**PC 18:1_22:4**

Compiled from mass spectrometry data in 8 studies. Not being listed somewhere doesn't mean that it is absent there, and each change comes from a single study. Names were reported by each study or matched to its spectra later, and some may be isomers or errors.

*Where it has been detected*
- HCT116 cells (Homo sapiens); 1 study
- breast cancer xenograft (Homo sapiens with Mus musculus); 1 study
- breast cancer xenograft (Homo sapiens with Mus musculus with Gallus gallus); 1 study
- cerebral cortex (Homo sapiens); 1 study
- breast cancer cell lines (Homo sapiens); 1 study
- liver (Mus musculus); 1 study
- skin wound (Mus musculus); 1 study
- milk (Mus musculus); 1 study
- macrophages (Mus musculus); 1 study